**Positive-mode metabolites of net-collected Lake Taihu phytoplankton at noon versus 2:00**

Phytoplankton larger than 20 µm were netted from the surface of Lake Taihu during a Microcystis aeruginosa bloom, at 12:00 and at 2:00. Daytime photosynthesis supplies energy and carbon for growth, whereas at night the cells depend on reserves.

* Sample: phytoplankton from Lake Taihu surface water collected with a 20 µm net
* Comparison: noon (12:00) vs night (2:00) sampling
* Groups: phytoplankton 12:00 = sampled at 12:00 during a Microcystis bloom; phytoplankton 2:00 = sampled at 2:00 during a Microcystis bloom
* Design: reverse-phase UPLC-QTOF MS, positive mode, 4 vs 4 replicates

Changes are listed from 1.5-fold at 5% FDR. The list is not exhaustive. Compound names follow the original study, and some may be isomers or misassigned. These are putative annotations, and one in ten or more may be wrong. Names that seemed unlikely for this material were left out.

Of 23 compounds compared, 7 were higher and 8 lower in “phytoplankton 12:00” than in “phytoplankton 2:00”.

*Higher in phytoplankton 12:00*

| metabolite | fold | same direction in | q |
| --- | --- | --- | --- |
| CMP | 2.6x | 4/4 | 0.002 |
| DG 16:0_18:3 | 2.5x | 4/4 | 0.003 |
| Adenine | 2.1x | 4/4 | 0.002 |
| DG 16:0_18:4 | 2x | 4/4 | 0.004 |
| Isoleucine | 1.8x | 4/4 | 0.002 |
| GMP | 1.8x | 4/4 | 0.004 |
| UMP | 1.7x | 4/4 | 0.004 |

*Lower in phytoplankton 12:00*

| name | fold | same direction in | q |
| --- | --- | --- | --- |
| Guanosine | 5.6x | 4/4 | 0.01 |
| Spermidine | 4.3x | 4/4 | 0.006 |
| LPE 18:1 | 2.9x | 4/4 | 0.003 |
| Arginine | 2.4x | 4/4 | 0.0003 |
| LPG 16:1 | 2.3x | 4/4 | 0.002 |
| Pyroglutamic acid | 2.2x | 4/4 | 0.004 |
| LPE 16:0 | 1.8x | 4/4 | 0.006 |
| Histidine | 1.7x | 4/4 | 0.01 |

The nucleotide monophosphates CMP, GMP and UMP, adenine and diacylglycerols are higher at noon. Guanosine, spermidine, arginine and several lysophospholipids are lower.